== Metabolites identified in mouse serum by negative-mode reversed-phase LC-MS in a DSS colitis study ==

Serum was collected from mice in a study of dextran sulfate sodium (DSS)-induced colitis, a chemically induced model of inflammatory bowel disease. The mice were untreated controls, or had colitis and received either vehicle or ellagic acid, a dietary polyphenol proposed to protect the gut lining by limiting ferroptosis, an iron-dependent form of cell death driven by lipid peroxidation. Samples from all groups are considered together here, and the metabolites were identified by untargeted reversed-phase liquid chromatography with high-resolution mass spectrometry in negative ion mode.

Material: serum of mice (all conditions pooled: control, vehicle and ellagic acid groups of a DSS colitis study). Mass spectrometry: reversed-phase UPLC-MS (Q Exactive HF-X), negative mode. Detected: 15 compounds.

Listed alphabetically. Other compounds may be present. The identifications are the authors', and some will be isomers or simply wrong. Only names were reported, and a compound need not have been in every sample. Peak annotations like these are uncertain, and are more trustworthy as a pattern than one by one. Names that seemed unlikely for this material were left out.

- 12,13-DiHOME
- 2-Aminoadipic acid
- Deoxycholic acid
- gamma-CEHC
- Hexadecanedioic acid
- Inosine
- LPE 16:1
- N-Acetylaspartic acid
- N-Acetyltaurine
- PC 16:0_18:2
- PC 16:0_20:4
- PC 18:0_18:2
- Sebacic acid
- Tetradecanedioic acid
- UMP

The identifications include several medium- and long-chain dicarboxylic acids (sebacic, tetradecanedioic and hexadecanedioic acid), the linoleic acid-derived diol 12,13-DiHOME, and the secondary bile acid deoxycholic acid, which is produced by gut bacteria. gamma-CEHC is a breakdown product of vitamin E. Because the list pools healthy and colitic mice, it does not describe the serum of any single condition.